Title: Metabolites detected in IL-33-stimulated group 2 innate lymphoid cells from mouse lung

Group 2 innate lymphoid cells (ILC2s) were isolated from mouse lungs and cultured for three days with IL-33 and without recombinant CD5L. This is the control arm of a study on how CD5L affects these cells. IL-33 is an alarmin that activates ILC2s to produce type 2 cytokines in allergic airway inflammation. CD5L is a secreted protein made mainly by macrophages and has been reported to dampen such inflammation. Metabolites were extracted with methanol and water and profiled by untargeted reversed-phase LC-MS/MS.

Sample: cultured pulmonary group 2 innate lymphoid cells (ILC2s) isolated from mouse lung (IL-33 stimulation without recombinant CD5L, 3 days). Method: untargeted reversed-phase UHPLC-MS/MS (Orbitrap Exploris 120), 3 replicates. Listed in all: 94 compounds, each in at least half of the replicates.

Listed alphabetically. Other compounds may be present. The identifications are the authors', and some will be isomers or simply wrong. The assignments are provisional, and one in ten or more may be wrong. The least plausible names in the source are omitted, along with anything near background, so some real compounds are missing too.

2-Aminobutyric acid; 2-Methylbutyrylcarnitine; 3-Aminoisobutyric acid; 5'-Methylthioadenosine; Adenosine; Alanine; AMP; Arachidonic acid; Arginine; Aspartic acid; Behenic acid; BMP 16:1_18:1; BMP 16:1_22:6; BMP 18:1_18:2; BMP 18:1_20:4; BMP 18:1_22:5; BMP 18:1_22:6; BMP 18:2_22:6; CAR 16:0; CAR 2:0; CAR 3:0.
CAR 4:0; Cer 18:1;O2/16:0; Cer 18:1;O2/18:0; Cholesterol; Cholesterol sulfate; Choline; CMP; Creatine; Cytidine; Docosahexaenoic acid; Docosapentaenoic acid; EPA; FA 20:1; FA 20:3; Glucose; Glucose 1-phosphate; Glutamic acid; Glutathione; Glyceric acid; GMP; HexCer 18:1;O2/16:0.
Hypoxanthine; Kynurenine; Lauric acid; Leucine; LPA 16:0; LPC 14:0; LPC 16:0; LPC 16:1; LPC 18:0; LPC 18:1; LPC 20:3; LPC 20:4; LPC 22:5; LPC 22:6; LPE 16:0; LPE 18:0; LPE 18:1; LPE 20:4; LPE 22:6; LPI 18:0; Malic acid.
Methionine; Myristic acid; NAD+; Nicotinamide; Palmitoylethanolamide; Pantothenic acid; PG 16:0_18:1; PG 18:1_18:1; PG 18:1_18:2; Phenylalanine; Phosphate; Phosphocholine; Phosphocreatine; PI 16:0_18:1; PI 18:0_22:5; PI 18:0_22:6; PI 18:1_18:1; Proline; PS 18:0_22:5; Putrescine; Pyridoxine.
S-Adenosylmethionine; Sphinganine; Succinic acid; Taurine; TG 18:1_18:1_18:1; Thiamine; Tryptophan; Tyrosine; UMP; Uracil.

The list is not ranked by abundance, so it shows which compounds were detected rather than how much of each there was. Lysophospholipids (LPC, LPE, LPA and LPI species) are well represented, along with several bis(monoacylglycero)phosphate (BMP) species, a lipid class typical of late endosomes and lysosomes. Vitamins and other nutrients such as thiamine, pyridoxine, pantothenic acid and choline may partly reflect uptake from the culture medium.